SM 18:1;O2/24:1

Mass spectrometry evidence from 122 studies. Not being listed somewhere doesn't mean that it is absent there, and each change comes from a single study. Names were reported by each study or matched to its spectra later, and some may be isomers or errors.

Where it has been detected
  liver (Mus musculus) | 15 studies
  blood plasma (Homo sapiens) | 9 studies
  blood serum (Homo sapiens) | 9 studies
  blood serum (Mus musculus) | 8 studies
  blood serum (Rattus norvegicus) | 4 studies
  colon (Mus musculus) | 3 studies
  feces (Mus musculus) | 3 studies
  CHO-S cells (Cricetulus griseus) | 2 studies
  A549 cells (Homo sapiens) | 2 studies
  intestinal contents (Larimichthys crocea) | 2 studies
  heart (Mus musculus) | 2 studies
  blood plasma (Mus musculus) | 2 studies
  blood serum (Sus scrofa) | 2 studies
  milk (Sus scrofa) | 2 studies
  milk (Ailuropoda melanoleuca) | 1 study
  milk (Bos grunniens) | 1 study
  blood serum (Bos taurus) | 1 study
  milk (Bubalus bubalis) | 1 study
  blood plasma (Capra hircus) | 1 study
  blood serum (Capra hircus) | 1 study
  milk (Capra hircus) | 1 study
  CHO-K1 GS cells (Cricetulus griseus) | 1 study
  CHO-K1 cells (Cricetulus griseus) | 1 study
  CHO DG44 cells (Cricetulus griseus) | 1 study
  CHO-DXB11 cells (Cricetulus griseus) | 1 study
  hindgut (Cyprinus carpio) | 1 study
  hindgut (Cyprinus carpio with Aeromonas hydrophila) | 1 study
  intestinal contents (Cyprinus carpio) | 1 study
  brain (Eleutheronema tetradactylum) | 1 study
  liver (Eleutheronema tetradactylum) | 1 study
  milk (Equus caballus) | 1 study
  HCT116 cells (Homo sapiens) | 1 study
  blood (Homo sapiens) | 1 study
  liver (Homo sapiens) | 1 study
  MDA-MB-231 cells (Homo sapiens) | 1 study
  iPSC-derived brain organoids (Homo sapiens) | 1 study
  diabetic foot ulcer (Homo sapiens with Staphylococcus aureus) | 1 study
  left atrial appendage (Homo sapiens) | 1 study
  breast milk (Homo sapiens) | 1 study
  tear fluid (Homo sapiens) | 1 study
  seminal plasma (Homo sapiens) | 1 study
  A549 cells (Homo sapiens with Alphainfluenzavirus influenzae) | 1 study
  786-O xenograft tumor (Homo sapiens with Mus musculus) | 1 study
  cortical organoids (Homo sapiens) | 1 study
  A2780/DDP cells (Homo sapiens) | 1 study
  saliva (Homo sapiens) | 1 study
  gingiva (Homo sapiens) | 1 study
  uterine fluid (Homo sapiens) | 1 study
  meningioma (Homo sapiens) | 1 study
  milk (Homo sapiens) | 1 study
  colorectum (Homo sapiens) | 1 study
  OVCAR-8 cells (Homo sapiens) | 1 study
  follicular fluid (Homo sapiens) | 1 study
  EO771 cells (Mus musculus) | 1 study
  sperm (Mus musculus) | 1 study
  colon contents (Mus musculus) | 1 study
  hematopoietic stem cells (Mus musculus) | 1 study
  BV-2 cells (Mus musculus) | 1 study
  tumor-associated macrophages (Mus musculus) | 1 study
  spleen B cells (Mus musculus) | 1 study
  skin (Mus musculus) | 1 study
  C2C12 cells (Mus musculus) | 1 study
  hepatocytes (Mus musculus) | 1 study
  left ventricle (Mus musculus) | 1 study
  milk (Mus musculus) | 1 study
  gastrocnemius muscle (Mus musculus) | 1 study
  brain (Mus musculus) | 1 study
  kidney (Mus musculus) | 1 study
  testis (Mus musculus) | 1 study
  RAW264.7 cells (Mus musculus) | 1 study
  bone marrow-derived megakaryocytes (Mus musculus) | 1 study
  cerebral cortex (Mus musculus) | 1 study
  macrophages (Mus musculus) | 1 study
  retina (Mus musculus) | 1 study
  hippocampus (Mus musculus) | 1 study
  blood serum (Ovis aries) | 1 study
  milk (Ovis aries) | 1 study
  left ventricle (Papio anubis) | 1 study
  blood plasma (Rattus norvegicus) | 1 study
  liver (Rattus norvegicus) | 1 study
  esophagus (Rattus norvegicus) | 1 study
  intestinal contents (Salmo salar) | 1 study
  intestine (Seriola dumerili) | 1 study
  oocytes (Sus scrofa) | 1 study
  liver (Sus scrofa) | 1 study

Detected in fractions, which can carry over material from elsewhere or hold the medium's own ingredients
  glioblastoma stem cells, culture medium (Homo sapiens) | 1 study
  glioblastoma stem cells, culture medium (Homo sapiens with Rattus norvegicus) | 1 study
  brain organoids, culture medium (Rattus norvegicus) | 1 study

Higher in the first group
  human A549 lung carcinoma cells | Newcastle disease virus infection (MOI 3, 24 h) vs mock | 1.7-fold (n=5)
  human A549 lung adenocarcinoma cells | influenza A H1N1 (WSN) infection vs mock | 1.9-fold (n=6)
  human blood plasma | FH-deficient RCC vs FH-wildtype RCC | 1.5-fold (n=10)
  liver of adult male wild toad-headed lizards (Phrynocephalus vlangalii) | high altitude (4250 m) vs low altitude (2960 m) population | 1.8-fold (n=10)

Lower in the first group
  human HCT116 colorectal cancer cells | ECI2 overexpression vs negative control vector | 2.4-fold (n=3)
  donor T follicular helper cells sorted from spleens of mouse recipients 8 days after LCMV infection | Acaca deficiency vs control, day 8 after LCMV infection | 2.3-fold (n=4)